PC 18:0_18:2

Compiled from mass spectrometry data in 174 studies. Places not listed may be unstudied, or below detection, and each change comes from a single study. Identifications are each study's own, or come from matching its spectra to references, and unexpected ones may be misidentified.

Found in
  blood serum (Mus musculus)	18 studies
  blood plasma (Homo sapiens)	15 studies
  blood serum (Homo sapiens)	13 studies
  liver (Mus musculus)	12 studies
  heart (Mus musculus)	6 studies
  blood serum (Rattus norvegicus)	6 studies
  blood plasma (Mus musculus)	5 studies
  feces (Mus musculus)	5 studies
  saliva (Homo sapiens)	3 studies
  colon contents (Mus musculus)	3 studies
  root (Arabidopsis thaliana)	2 studies
  blood serum (Bos taurus)	2 studies
  cultured cells (Candida albicans)	2 studies
  blood serum (Capra hircus)	2 studies
  feces (Homo sapiens)	2 studies
  colon (Mus musculus)	2 studies
  hippocampus (Mus musculus)	2 studies
  skeletal muscle (Mus musculus)	2 studies
  cecal contents (Mus musculus)	2 studies
  esophagus (Rattus norvegicus)	2 studies
  cecal content (Rattus norvegicus)	2 studies
  skin (Anas platyrhynchos)	1 study
  shoot (Arabidopsis thaliana)	1 study
  jejunum (Bos grunniens)	1 study
  jejunum (Bos grunniens with Escherichia coli)	1 study
  jejunum (Bos grunniens with Escherichia coli with Pediococcus pentosaceus)	1 study
  blood serum (Canis lupus familiaris)	1 study
  liver (Canis lupus familiaris)	1 study
  blood plasma (Capra hircus)	1 study
  semen (Capra hircus)	1 study
  skeletal muscle (Capra hircus)	1 study
  oocytes (Crassostrea gigas)	1 study
  kidney marrow (Danio rerio)	1 study
  head (Drosophila melanogaster)	1 study
  whole body (Drosophila melanogaster)	1 study
  blood serum (Felis catus)	1 study
  blood plasma (Gallus gallus)	1 study
  MT-4 cells (Homo sapiens)	1 study
  NCI-H2452 cells (Homo sapiens)	1 study
  aortic valve (Homo sapiens)	1 study
  HEK293T cells (Homo sapiens)	1 study
  MDA-MB-231 cells (Homo sapiens)	1 study
  iPSC-derived brain organoids (Homo sapiens)	1 study
  colorectal tumor (Homo sapiens)	1 study
  A549 cells (Homo sapiens)	1 study
  breast cancer xenograft (Homo sapiens with Mus musculus)	1 study
  breast cancer xenograft (Homo sapiens with Mus musculus with Gallus gallus)	1 study
  breast milk (Homo sapiens)	1 study
  tear fluid (Homo sapiens)	1 study
  skin fibroblasts (Homo sapiens)	1 study
  N/TERT-1 cells (Homo sapiens)	1 study
  kidney (Homo sapiens)	1 study
  Hep3B cells (Homo sapiens)	1 study
  bronchial epithelial lining fluid (Homo sapiens)	1 study
  sputum (Homo sapiens)	1 study
  urine (Homo sapiens)	1 study
  uterine fluid (Homo sapiens)	1 study
  meningioma (Homo sapiens)	1 study
  PANC-1 cells (Homo sapiens)	1 study
  SW1990 cells (Homo sapiens)	1 study
  breast cancer cell lines (Homo sapiens)	1 study
  larva (Lysiphlebia japonica)	1 study
  pupa (Lysiphlebia japonica)	1 study
  hepatopancreas (Macrobrachium rosenbergii)	1 study
  intestinal contents (Micropterus salmoides)	1 study
  gastrocnemius muscle (Mus musculus)	1 study
  lung (Mus musculus)	1 study
  enthesis interstitial fluid (Mus musculus)	1 study
  EO771 cells (Mus musculus)	1 study
  RAW264.7 cells (Mus musculus)	1 study
  intestinal contents (Mus musculus)	1 study
  frontal lobe (Mus musculus)	1 study
  skin wound (Mus musculus)	1 study
  brain (Mus musculus)	1 study
  skin (Mus musculus)	1 study
  left ventricle (Mus musculus)	1 study
  milk (Mus musculus)	1 study
  liver tumor (Mus musculus)	1 study
  colorectal tumor (Mus musculus)	1 study
  colon contents (Mus musculus with Toxoplasma gondii)	1 study
  subcutaneous adipose tissue (Mus musculus)	1 study
  epididymal white adipose tissue (Mus musculus)	1 study
  visceral white adipose tissue (Mus musculus)	1 study
  kidney (Mus musculus)	1 study
  bone marrow-derived megakaryocytes (Mus musculus)	1 study
  megakaryocytes (Mus musculus)	1 study
  colon contents (Mus musculus with Trichinella spiralis)	1 study
  leaf (Nicotiana tabacum)	1 study
  blood plasma (Ovis aries)	1 study
  rumen fluid (Ovis aries)	1 study
  colonic contents (Ovis aries)	1 study
  blood serum (Ovis aries)	1 study
  left ventricle (Papio anubis)	1 study
  blood plasma (Rattus norvegicus)	1 study
  left ventricle (Rattus norvegicus)	1 study
  cardiomyocytes (Rattus norvegicus)	1 study
  CTX TNA2 cells (Rattus norvegicus)	1 study
  endometrium (Sus scrofa)	1 study
  backfat (Sus scrofa)	1 study
  abdominal subcutaneous adipose tissue (Sus scrofa)	1 study
  perivascular adipose tissue (Sus scrofa)	1 study
  bone marrow adipose tissue (Sus scrofa)	1 study
  mesenteric adipose tissue (Sus scrofa)	1 study
  epicardial adipose tissue (Sus scrofa)	1 study
  omental adipose tissue (Sus scrofa)	1 study
  subcutaneous adipose tissue (Sus scrofa)	1 study
  intermuscular adipose tissue (Sus scrofa)	1 study
  mammary adipose tissue (Sus scrofa)	1 study
  pericardial adipose tissue (Sus scrofa)	1 study
  perirenal adipose tissue (Sus scrofa)	1 study
  retroperitoneal adipose tissue (Sus scrofa)	1 study
  spleen-associated adipose tissue (Sus scrofa)	1 study
  heart (Sus scrofa)	1 study
  liver (Sus scrofa)	1 study
  larva (Tenebrio molitor)	1 study
  berry (Vitis vinifera)	1 study

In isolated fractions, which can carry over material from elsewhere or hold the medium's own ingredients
  retina, photoreceptor outer segments (Danio rerio)	1 study
  flight muscle, mitochondria (Drosophila melanogaster)	1 study
  Huh7 cells, Golgi apparatus (Homo sapiens)	1 study
  PANC-1 cells, culture medium (Homo sapiens)	1 study
  brain, synaptic junctions (Mus musculus)	1 study
  brain, crude synaptosomal fraction (Rattus norvegicus)	1 study
  brain, synaptosomes (Rattus norvegicus)	1 study
  brain, synaptic junctions (Rattus norvegicus)	1 study

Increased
  critical vs non-critical COVID-19 [citrate blood plasma from adults]: 1.8-fold (n=18)
  Xuanfei Heji vs untreated, both COPD model [blood serum of rats]: 1.8-fold (n=7)
  acute Toxoplasma gondii ME49 infection (day 10) vs PBS-gavaged uninfected [colonic contents of female C57BL/6J mice]: 2.5-fold (n=6)
  FSG67 vs DMSO vehicle, both 7 days with thrombopoietin [megakaryocytes from bone marrow of C57BL/6J mice]: 1.9-fold (n=3)
  pupae vs 3-day-old larvae [whole bodies of the parasitoid wasp Lysiphlebia japonica dissected from cotton-melon aphids]: 2-fold (n=6)
  high-fat diet vs standard diet, NQO1 transgenic [skeletal muscle of adult male C57BL/6J mice]: 1.5-fold (n=5)

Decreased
  spontaneously hypertensive rats vs Wistar-Kyoto rats [blood plasma of 40-week-old rats]: 1.6-fold (n=6)
  transplant recipients without GvHD (day 90) vs healthy sibling donors [EDTA blood plasma of adults]: 1.6-fold (n=31)
  day 3 vs day 1 of megakaryocyte differentiation [megakaryocytes differentiated in culture with thrombopoietin from bone marrow cells of C57BL/6J mice]: 2.3-fold (n=3)
  day 7 vs day 1 of megakaryocyte differentiation [megakaryocytes differentiated in culture with thrombopoietin from bone marrow cells of C57BL/6J mice]: 2.6-fold (n=3)
  palmitoleic acid (5 µM, 2 days) vs DMSO [mouse EO771 breast cancer cells]: 1.9-fold (n=3)
  high-fat diet vs normal control chow [kidneys of 8-month-old female C57BL/6J mice]: 2-fold (n=3)
  Acaca deficiency vs control, day 8 after LCMV infection [donor T follicular helper cells sorted from spleens of mouse recipients 8 days after LCMV infection]: 1.5-fold (n=4)

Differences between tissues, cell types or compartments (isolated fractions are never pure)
  synaptosomes vs crude synaptosomal fraction (P2) [Rattus norvegicus brain]: 1.6-fold lower (n=8)